**dTDP-rhamnose**

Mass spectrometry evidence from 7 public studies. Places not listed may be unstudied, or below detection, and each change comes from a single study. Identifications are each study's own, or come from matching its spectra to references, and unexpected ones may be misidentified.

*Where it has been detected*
- cultured cells (Klebsiella pneumoniae); 1 study
- cultured cells (Microcystis aeruginosa); 1 study
- cecal contents (Mus musculus); 1 study
- cultured cells (Pseudomonas protegens); 1 study
- cultured cells (Pseudomonas umsongensis); 1 study
- cultured cells (Roseovarius nubinhibens); 1 study
- biofilm (Streptococcus mutans); 1 study